Desmosterol

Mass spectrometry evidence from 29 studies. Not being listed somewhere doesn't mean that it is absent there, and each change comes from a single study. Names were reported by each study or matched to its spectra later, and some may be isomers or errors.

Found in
  brain (Mus musculus); 3 studies
  breast milk (Homo sapiens); 2 studies
  hippocampus (Mus musculus); 2 studies
  MDA-MB-231 cells (Homo sapiens); 1 study
  colostrum (Homo sapiens); 1 study
  HEK293 cells (Homo sapiens); 1 study
  gastric cancer cell lines (Homo sapiens); 1 study
  feces (Homo sapiens); 1 study
  PC-3M cells (Homo sapiens); 1 study
  patient-derived xenograft tumor (Homo sapiens with Mus musculus); 1 study
  meconium (Homo sapiens); 1 study
  glioblastoma xenograft (Homo sapiens with Mus musculus); 1 study
  sperm (Mus musculus); 1 study
  colon (Mus musculus); 1 study
  MSIE cells (Mus musculus); 1 study
  milk (Mus musculus); 1 study
  blood plasma (Mus musculus); 1 study
  lung (Mus musculus); 1 study
  lens fiber cells (Mus musculus); 1 study
  anterior cortex (Mus musculus); 1 study
  cerebellum (Mus musculus); 1 study
  cerebral nuclei (Mus musculus); 1 study
  diencephalon (Mus musculus); 1 study
  medulla oblongata (Mus musculus); 1 study
  midbrain (Mus musculus); 1 study
  olfactory bulb (Mus musculus); 1 study
  pons (Mus musculus); 1 study
  posterior cortex (Mus musculus); 1 study
  prostate (Mus musculus); 1 study
  placenta (Mus musculus); 1 study
  cerebral cortex (Mus musculus); 1 study
  induced renal tubular epithelial cells (Mus musculus); 1 study
  mIMCD-3 cells (Mus musculus); 1 study
  striatum (Mus musculus); 1 study
  feces (Mus musculus); 1 study

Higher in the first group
  maternal MASLD with resilient litters vs control dams [early milk (lactation days 1-3 composite) of mouse dams]: 1.5× (n=18)
  Hi-MYC vs wild type, both on control diet [dorsolateral prostate lobes of 24-week-old FVB mice]: 2.7× (n=6)
  Hi-MYC vs wild type, both on high-fat diet [dorsolateral prostate lobes of 24-week-old FVB mice]: 3.4× (n=6)

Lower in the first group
  postnatal day 56 vs postnatal day 21, vehicle-treated [mid-brain segment including basal ganglia of C57BL/6 mice]: 1.8× (n=6)
  salinity 60 PSU vs 35 PSU (27 h osmotic stress vs control) [cells of the diatom Skeletonema costatum RCC75 from batch cultures]: 2.8× (n=4)
  KMT9α siRNA knockdown vs control siRNA (72 h) [human PC-3M prostate cancer cells]: 42× (n=6)

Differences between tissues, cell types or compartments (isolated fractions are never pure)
  induced renal tubular epithelial cells vs mIMCD-3 cells, both untreated [Mus musculus]: 1.7× higher (n=3)